## Lipid species in mouse liver by C8 LC-MS/MS (Orbitrap, positive ion mode)

Lipids were extracted from the livers of wild-type, chow-fed mice using a methyl-tert-butyl ether/methanol procedure. They were separated by C8 reversed-phase UHPLC and analysed by collision-induced dissociation tandem MS on an Orbitrap Velos Pro in positive ion mode. Species were annotated by rule-based interpretation of the fragment spectra, in a study benchmarking lipid identification software.

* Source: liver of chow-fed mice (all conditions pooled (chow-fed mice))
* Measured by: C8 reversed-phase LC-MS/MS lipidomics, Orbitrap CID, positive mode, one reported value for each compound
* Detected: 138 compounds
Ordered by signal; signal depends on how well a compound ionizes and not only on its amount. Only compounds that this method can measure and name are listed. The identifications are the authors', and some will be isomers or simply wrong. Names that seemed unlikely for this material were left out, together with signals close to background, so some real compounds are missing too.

* PC 16:0_18:2
* PC 18:0_20:4
* PC 16:0_20:4
* PC 18:0_18:2
* TG 16:0_18:1_18:2
* PC 16:0_22:6
* PC 16:0_18:1
* TG 16:0_18:1_18:1
* PC 18:0_22:6
* PE 18:0_20:4
* TG 16:0_18:2_18:2
* TG 18:1_18:1_18:2
* PC 16:0_20:3
* TG 16:0_18:1_22:6
* PC 18:1_20:4
* TG 18:1_18:2_18:2
* PE 16:0_22:6
* TG 16:1_18:1_18:2
* PC 18:1_18:2
* PC 18:0_20:3
* TG 16:0_18:1_18:3
* TG 18:1_18:1_18:1
* PC 16:0_16:0
* PC 18:1_22:6
* TG 18:0_18:1_18:2
* TG 18:1_18:1_18:3
* TG 18:0_18:2_18:2
* TG 16:0_18:2_22:6
* PC 16:0_22:5
* PC 18:0_18:1
* TG 18:1_18:2_22:6
* SM with a 24:1 acyl chain
* PC 18:2_20:4
* TG 16:0_16:0_18:1
* TG 16:0_16:0_18:2
* PE 16:0_20:4
* TG 16:0_18:1_20:4
* PE 18:1_20:4
* PC 18:2_18:2
* TG 16:1_18:1_22:6
* TG 18:1_18:2_18:3
* TG 16:0_16:1_18:1
* TG 16:0_18:2_20:4
* TG 18:2_18:2_18:2
* TG 16:0_18:1_22:5
* PE 18:0_22:6
* TG 16:0_18:2_18:3
* SM with a 16:0 acyl chain
* TG 18:1_18:1_20:4
* SM with a 24:0 acyl chain
* PE 18:0_18:2
* SM with a 22:0 acyl chain
* PC 16:1_18:2
* TG 16:1_18:2_18:2
* PC 16:0_18:3
* SM with a 23:0 acyl chain
* PE 16:0_18:2
* TG 18:0_18:1_18:1
* PE 18:1_22:6
* TG 18:1_18:1_22:6
* LPC 18:0
* TG 16:1_18:1_20:4
* TG 18:1_18:2_22:5
* LPC 16:0
* TG 18:0_18:2_22:6
* PC 16:0_16:1
* PC 18:2_22:6
* TG 14:0_18:1_18:2
* TG 18:0_18:2_20:4
* TG 18:2_18:2_22:6
* TG 16:0_16:1_18:2
* TG 16:0_18:0_18:1
* PC 16:0_18:0
* PE 18:1_18:2
* PI 18:0_20:4
* TG 16:1_16:1_18:1
* TG 18:0_18:1_20:4
* PC 16:0_20:5
* TG 16:0_16:0_18:3
* PC 18:0_22:5
* SM with a 18:0 acyl chain
* DG 18:1_18:2
* TG 18:2_18:2_18:3
* PS 18:0_20:4
* PC 16:1_20:4
* TG 16:1_18:2_22:6
* LPC 20:4
* TG 18:1_18:1_20:1
* LPC 18:2
* TG 16:0_16:0_16:1
* TG 18:0_18:1_22:6
* DG 38:4
* TG 14:0_16:0_18:1
* PE P-16:0/20:4
* Cer with a 24:1 acyl chain
* DG 18:2_18:2
* PC 18:0_22:4
* PE 18:0_20:3
* TG 16:0_16:0_18:0
* PC 14:0_18:2
* SM with a 20:0 acyl chain
* LPC 18:1
* TG 14:0_16:0_18:2
* PE P-18:0/20:4
* TG 16:0_16:1_16:1
* TG 14:0_16:1_18:1
* TG 16:1_18:2_20:4
* LPC 22:6
* DG 16:0_22:6
* DG 16:0_20:4
* PE 16:0_18:1
* DG 38:5
* PE 18:0_22:5
* PS 40:6
* PC 18:0_18:0
* PE 36:1
* PC 14:0_16:0
* Cer with a 23:0 acyl chain
* PE 16:0_20:5
* PE 18:0_22:4
* PE P-16:0/22:6
* TG 14:0_16:0_16:1
* PI 38:3
* DG 34:3
* LPE 18:0
* Cer with a 24:0 acyl chain
* PI 16:0_20:4
* PI 34:2
* LPE 20:4
* PE 34:3
* LPE 16:0
* Cer with a 22:0 acyl chain
* LPC 20:3
* PI 36:3
* DG 36:0
* LPE 18:1
* LPE 22:6
* LPC 16:1

Phosphatidylcholines and triacylglycerols dominate. PC 16:0_18:2 and PC 18:0_20:4 lead, and TG 16:0_18:1_18:2 is the most intense storage lipid. Because response factors differ strongly between lipid classes in positive mode, the rank of a PC against a TG is not a measure of their relative abundance.